== Lipid species detected in blood plasma of young Finnish children at genetic risk of type 1 diabetes ==

Plasma was collected from infants and toddlers between 3 and 36 months of age in a Finnish birth cohort screened at birth for HLA genotypes that raise the risk of type 1 diabetes. The children include some who later developed the disease, some who developed islet autoantibodies without progressing, and matched autoantibody-negative controls, all pooled here. Lipids were extracted with chloroform and methanol and profiled by reversed-phase liquid chromatography with high-resolution mass spectrometry in positive ion mode. Identifications rest on mass and retention time matched to an in-house library.

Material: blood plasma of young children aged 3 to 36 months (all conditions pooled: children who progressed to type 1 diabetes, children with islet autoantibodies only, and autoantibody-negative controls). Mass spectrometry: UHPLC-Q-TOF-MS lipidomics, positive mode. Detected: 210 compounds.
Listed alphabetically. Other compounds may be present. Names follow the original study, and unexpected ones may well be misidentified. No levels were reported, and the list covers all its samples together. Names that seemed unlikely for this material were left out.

- CE 16:0
- CE 18:1
- CE 18:2
- CE 20:3
- CE 20:4
- CE 20:5
- DG 36:2
- LPC 16:0
- LPC 16:1
- LPC 18:0
- LPC 18:1
- LPC 18:2
- LPC 20:3
- LPC 20:4
- LPC 22:5
- LPC 22:6
- LPC O-16:0
- LPC P-16:0
- PC 30:0
- PC 31:0
- PC 32:0
- PC 32:1
- PC 32:2
- PC 33:0
- PC 33:1
- PC 34:1
- PC 34:2
- PC 34:3
- PC 35:1
- PC 35:2
- PC 35:3
- PC 35:4
- PC 36:1
- PC 36:2
- PC 36:3
- PC 36:4
- PC 36:5
- PC 37:1
- PC 37:2
- PC 37:3
- PC 37:4
- PC 37:5
- PC 38:2
- PC 38:3
- PC 38:4
- PC 38:5
- PC 38:6
- PC 39:6
- PC 40:4
- PC 40:5
- PC 40:6
- PC 40:7
- PC 40:8
- PC 42:5
- PC 42:6
- PC O-16:0/18:1
- PC O-32:0
- PC O-32:1
- PC O-34:2
- PC O-34:3
- PC O-36:2
- PC O-36:3
- PC O-36:4
- PC O-36:5
- PC O-38:3
- PC O-38:4
- PC O-38:5
- PC O-38:6
- PC O-40:4
- PC O-40:6
- PC P-18:0/18:1
- PC P-18:0/22:6
- PC P-20:0_22:4
- PE 34:2
- PE 36:4
- PE 38:4
- PE 38:6
- PE O-38:5
- PE P-18:0/20:5
- PE P-18:0/22:6
- PI 18:0_20:4
- SM 18:0;O2/14:0
- SM 18:0;O2/16:0
- SM 18:0;O2/22:0
- SM 18:1;O2/24:0
- SM 18:2;O2/14:0
- SM 18:2;O2/16:0
- SM 18:2;O2/18:1
- SM 18:2;O2/24:1
- SM 32:1;O2
- SM 33:1;O2
- SM 34:1;O2
- SM 36:0;O2
- SM 36:1;O2
- SM 36:2;O2
- SM 38:0;O2
- SM 38:1;O2
- SM 38:2;O2
- SM 39:1;O2
- SM 40:1;O2
- SM 40:2;O2
- SM 41:1;O2
- SM 41:2;O2
- SM 42:2;O2
- TG 14:0_16:0_18:1
- TG 14:0_16:0_18:2
- TG 14:0_18:1_18:1
- TG 14:0_18:2_18:2
- TG 16:0_18:0_18:1
- TG 16:0_18:1_18:1
- TG 16:0_18:1_18:2
- TG 16:0_18:2_18:2
- TG 16:0_18:2_18:3
- TG 16:0_18:2_22:5
- TG 16:0_18:2_22:6
- TG 18:0_18:1_20:4
- TG 18:1_18:1_18:1
- TG 18:1_18:1_18:2
- TG 18:1_18:1_20:4
- TG 18:1_18:1_22:6
- TG 18:1_18:2_18:2
- TG 18:2_18:2_18:2
- TG 37:0
- TG 38:1
- TG 40:0
- TG 40:1
- TG 42:1
- TG 42:2
- TG 44:1
- TG 44:2
- TG 45:0
- TG 46:0
- TG 46:1
- TG 46:2
- TG 47:0
- TG 47:1
- TG 47:2
- TG 48:0
- TG 48:3
- TG 49:0
- TG 49:1
- TG 49:2
- TG 49:3
- TG 50:0
- TG 50:1
- TG 50:3
- TG 50:4
- TG 50:5
- TG 51:0
- TG 51:1
- TG 51:2
- TG 51:3
- TG 51:4
- TG 52:0
- TG 52:4
- TG 52:6
- TG 52:7
- TG 53:1
- TG 53:2
- TG 53:3
- TG 53:4
- TG 53:5
- TG 54:0
- TG 54:1
- TG 54:2
- TG 54:5
- TG 54:6
- TG 54:7
- TG 54:8
- TG 55:1
- TG 55:2
- TG 55:3
- TG 55:4
- TG 55:5
- TG 55:6
- TG 55:7
- TG 56:0
- TG 56:1
- TG 56:2
- TG 56:3
- TG 56:4
- TG 56:5
- TG 56:6
- TG 56:7
- TG 56:8
- TG 56:9
- TG 57:0
- TG 57:1
- TG 57:2
- TG 58:1
- TG 58:10
- TG 58:11
- TG 58:2
- TG 58:3
- TG 58:4
- TG 58:5
- TG 58:6
- TG 58:7
- TG 58:8
- TG 58:9
- TG 60:10
- TG 60:11
- TG 60:12
- TG 60:2
- TG 60:3
- TG 60:7
- TG 60:9
- TG O-50:1
- TG O-52:1
- TG O-52:2

Triacylglycerols, phosphatidylcholines and sphingomyelins make up most of the list, alongside cholesterol esters, lysophosphatidylcholines and a few phosphatidylethanolamines. Ether and plasmalogen forms of phosphatidylcholine and phosphatidylethanolamine are well represented, and many species carry odd-numbered total chain lengths. Fatty acyl composition is often given only as summed carbons and double bonds, so exact chain pairings are not resolved for many species.